Serum metabolites in fatigued rats given Baoyuan Decoction versus untreated fatigued rats, negative-mode LC-MS

Rats subjected to repeated forced swimming were given Baoyuan Decoction by mouth, and were compared with fatigued rats left untreated. Baoyuan Decoction is a traditional Chinese formula of ginseng, astragalus root, cinnamon bark and licorice. Serum was profiled by untargeted reversed-phase LC-MS/MS in negative ion mode.

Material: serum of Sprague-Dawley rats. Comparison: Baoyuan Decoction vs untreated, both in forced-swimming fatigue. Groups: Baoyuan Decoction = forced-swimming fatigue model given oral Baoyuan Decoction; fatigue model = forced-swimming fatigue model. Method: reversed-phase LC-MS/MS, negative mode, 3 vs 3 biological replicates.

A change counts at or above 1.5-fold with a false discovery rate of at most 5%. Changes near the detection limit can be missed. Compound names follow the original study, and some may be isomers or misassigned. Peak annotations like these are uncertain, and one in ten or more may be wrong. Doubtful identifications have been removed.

Of 85 compounds compared, 3 were higher and 3 lower in “Baoyuan Decoction” than in “fatigue model”.

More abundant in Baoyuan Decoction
• 3-(3-Hydroxyphenyl)propionic acid sulfate; 3.4×, 3/3 agree
• Hippuric acid; 3.3×, 3/3 agree
• Cinnamoylglycine; 3.2×, 3/3 agree

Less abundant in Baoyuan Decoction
• Thymidine; 2.8×, 3/3 agree
• p-Cresol glucuronide; 2×, 3/3 agree
• 2-Hydroxyisocaproic acid; 1.9×, 3/3 agree

Cinnamoylglycine and hippuric acid are higher in treated rats, which fits the cinnamon bark in the decoction, since cinnamic acid is conjugated with glycine or degraded to benzoic acid and excreted as hippurate. Thymidine and 2-hydroxyisocaproic acid, which rise with fatigue, are lower after treatment.